**CAR 18:1 (entries 1 to 176 of 352)**

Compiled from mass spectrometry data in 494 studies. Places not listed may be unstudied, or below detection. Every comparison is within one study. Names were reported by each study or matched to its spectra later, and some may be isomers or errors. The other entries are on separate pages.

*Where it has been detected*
• blood plasma (Homo sapiens)	45 studies
• blood serum (Mus musculus)	39 studies
• blood serum (Homo sapiens)	37 studies
• feces (Mus musculus)	30 studies
• feces (Homo sapiens)	25 studies
• liver (Mus musculus)	23 studies
• blood plasma (Mus musculus)	13 studies
• blood serum (Rattus norvegicus)	13 studies
• heart (Mus musculus)	9 studies
• brain (Mus musculus)	8 studies
• colon contents (Mus musculus)	6 studies
• cecal contents (Mus musculus)	5 studies
• blood plasma (Rattus norvegicus)	5 studies
• hippocampus (Mus musculus)	4 studies
• colon (Mus musculus)	4 studies
• liver (Rattus norvegicus)	4 studies
• blood serum (Bos taurus)	3 studies
• breast milk (Homo sapiens)	3 studies
• cerebral cortex (Mus musculus)	3 studies
• gastrocnemius muscle (Mus musculus)	3 studies
• blood serum (Ovis aries)	3 studies
• blood serum (Sus scrofa)	3 studies
• blood serum (Capra hircus)	2 studies
• intestinal contents (Cyprinus carpio)	2 studies
• liver (Eleutheronema tetradactylum)	2 studies
• blood serum (Gallus gallus)	2 studies
• HCT116 cells (Homo sapiens)	2 studies
• blood (Homo sapiens)	2 studies
• colorectal tumor (Homo sapiens)	2 studies
• skeletal muscle (Homo sapiens)	2 studies
• A549 cells (Homo sapiens)	2 studies
• dried blood spot (Homo sapiens)	2 studies
• HEK293 cells (Homo sapiens)	2 studies
• AGS cells (Homo sapiens)	2 studies
• tear fluid (Homo sapiens)	2 studies
• intestinal contents (Larimichthys crocea)	2 studies
• lung (Mus musculus)	2 studies
• tumor-associated macrophages (Mus musculus)	2 studies
• heart left ventricle (Mus musculus)	2 studies
• intestinal contents (Mus musculus)	2 studies
• skeletal muscle (Mus musculus)	2 studies
• kidney (Mus musculus)	2 studies
• quadriceps muscle (Mus musculus)	2 studies
• blood plasma (Ovis aries)	2 studies
• esophagus (Rattus norvegicus)	2 studies
• cecal content (Rattus norvegicus)	2 studies
• feces (Rattus norvegicus)	2 studies
• biceps femoris muscle (Sus scrofa)	2 studies
• blood plasma (Sus scrofa)	2 studies
• intestinal contents (Acrossocheilus fasciatus)	1 study
• salivary gland (Aedes aegypti)	1 study
• skin (Ahaetulla prasina)	1 study
• skin (Anas platyrhynchos)	1 study
• hemolymph (Apis mellifera)	1 study
• liver (Aquarana catesbeiana)	1 study
• coelomic fluid (Azumapecten farreri)	1 study
• brain (Bombus terrestris)	1 study
• hemolymph (Bombus terrestris)	1 study
• BmN cells (Bombyx mori)	1 study
• whole larva (Bombyx mori)	1 study
• liver (Bos grunniens)	1 study
• jejunum (Bos grunniens)	1 study
• jejunum (Bos grunniens with Escherichia coli)	1 study
• jejunum (Bos grunniens with Escherichia coli with Pediococcus pentosaceus)	1 study
• feces (Bos taurus)	1 study
• blood plasma (Bos taurus)	1 study
• rectal contents (Bos taurus)	1 study
• rumen fluid (Bos taurus)	1 study
• whole organism (Caenorhabditis elegans)	1 study
• ovary (Canis lupus familiaris)	1 study
• blood plasma (Canis lupus familiaris)	1 study
• blood plasma (Capra hircus)	1 study
• semen (Capra hircus)	1 study
• rumen fluid (Capra hircus)	1 study
• rectal contents (Capra hircus)	1 study
• ovary (Capra hircus)	1 study
• uterus (Capra hircus)	1 study
• antler tip mesenchyme (Cervus nippon)	1 study
• sperm (Crassostrea gigas)	1 study
• oocytes (Crassostrea gigas)	1 study
• CHO cells (Cricetulus griseus)	1 study
• hindgut (Cyprinus carpio)	1 study
• hindgut (Cyprinus carpio with Aeromonas hydrophila)	1 study
• larva (Danio rerio)	1 study
• intestine (Danio rerio)	1 study
• whole adult (Drosophila melanogaster)	1 study
• carcass (Drosophila melanogaster)	1 study
• whole body (Drosophila melanogaster)	1 study
• head (Drosophila melanogaster)	1 study
• gut (Eisenia fetida)	1 study
• brain (Eleutheronema tetradactylum)	1 study
• intestine (Eleutheronema tetradactylum)	1 study
• epidermis (Epinephelus fuscoguttatus x Epinephelus lanceolatus)	1 study
• hepatopancreas (Eriocheir sinensis)	1 study
• blood serum (Felis catus)	1 study
• feces (Felis catus)	1 study
• cecal contents (Gallus gallus)	1 study
• cecum (Gallus gallus)	1 study
• jejunal contents (Gallus gallus)	1 study
• liver (Gallus gallus)	1 study
• subcutaneous adipose tissue (Gallus gallus domesticus)	1 study
• SiHa cells (Homo sapiens)	1 study
• heart (Homo sapiens)	1 study
• HONE-1 cells (Homo sapiens)	1 study
• T47D cells (Homo sapiens)	1 study
• myometrium (Homo sapiens)	1 study
• carotid atherosclerotic plaque (Homo sapiens)	1 study
• HepG2 cells (Homo sapiens)	1 study
• NCI-H2452 cells (Homo sapiens)	1 study
• NCI-H28 cells (Homo sapiens)	1 study
• iPSC-derived neural cells (Homo sapiens)	1 study
• vagina (Homo sapiens)	1 study
• Huh7 cells (Homo sapiens)	1 study
• H1792 cells (Homo sapiens)	1 study
• iPSC-derived brain organoids (Homo sapiens)	1 study
• heart left ventricle (Homo sapiens)	1 study
• colostrum (Homo sapiens)	1 study
• endometrial cancer cells (Homo sapiens)	1 study
• stomach (Homo sapiens)	1 study
• diabetic foot ulcer (Homo sapiens with Staphylococcus aureus)	1 study
• colon (Homo sapiens)	1 study
• THLE-2 cells (Homo sapiens)	1 study
• saliva (Homo sapiens)	1 study
• NCI-H460 cells (Homo sapiens)	1 study
• HEC-1-B cells (Homo sapiens)	1 study
• left atrial appendage (Homo sapiens)	1 study
• synovial fluid (Homo sapiens)	1 study
• adipose tissue (Homo sapiens)	1 study
• skin fibroblasts (Homo sapiens)	1 study
• seminal plasma (Homo sapiens)	1 study
• platelets (Homo sapiens)	1 study
• A549 cells (Homo sapiens with Alphainfluenzavirus influenzae)	1 study
• 786-O xenograft tumor (Homo sapiens with Mus musculus)	1 study
• glioma cells (Homo sapiens)	1 study
• kidney (Homo sapiens)	1 study
• vitreous humor (Homo sapiens)	1 study
• biliary organoids (Homo sapiens)	1 study
• Hep3B cells (Homo sapiens)	1 study
• cortical organoids (Homo sapiens)	1 study
• podocytes (Homo sapiens)	1 study
• gastric cancer cell lines (Homo sapiens)	1 study
• AGS cells (Homo sapiens with Helicobacter pylori)	1 study
• AGS cells (Homo sapiens with Helicobacter pylori with Latilactobacillus sakei)	1 study
• corneal epithelial cells (Homo sapiens)	1 study
• corneal epithelial cells (Homo sapiens with Panax notoginseng)	1 study
• A2780/DDP cells (Homo sapiens)	1 study
• breast (Homo sapiens)	1 study
• bronchial epithelial lining fluid (Homo sapiens)	1 study
• Ramos cells (Homo sapiens)	1 study
• PC-3M cells (Homo sapiens)	1 study
• ciPTEC cells (Homo sapiens)	1 study
• skin (Homo sapiens)	1 study
• patient-derived xenograft tumor (Homo sapiens with Mus musculus)	1 study
• breast tumor (Homo sapiens)	1 study
• meconium (Homo sapiens)	1 study
• leukocytes (Homo sapiens)	1 study
• HepaRG cells (Homo sapiens)	1 study
• blood plasma (Homo sapiens with Trypanosoma brucei)	1 study
• oropharynx (Homo sapiens)	1 study
• uterine fluid (Homo sapiens)	1 study
• semen (Homo sapiens)	1 study
• MCF-7 cells (Homo sapiens)	1 study
• MDA-MB-231 cells (Homo sapiens)	1 study
• ciPTEC-14.4 cells (Homo sapiens)	1 study
• activated T cells (Homo sapiens)	1 study
• liver (Homo sapiens)	1 study
• esophageal squamous cell carcinoma cells (Homo sapiens)	1 study
• glioblastoma xenograft (Homo sapiens with Mus musculus)	1 study
• H9 embryonic stem cells (Homo sapiens)	1 study
• colorectum (Homo sapiens)	1 study
• follicular fluid (Homo sapiens)	1 study
• corpus callosum (Homo sapiens)	1 study
• PANC-1 cells (Homo sapiens)	1 study
• SW1990 cells (Homo sapiens)	1 study
• pancreas (Homo sapiens)	1 study
• Panc 10.05 cells (Homo sapiens)	1 study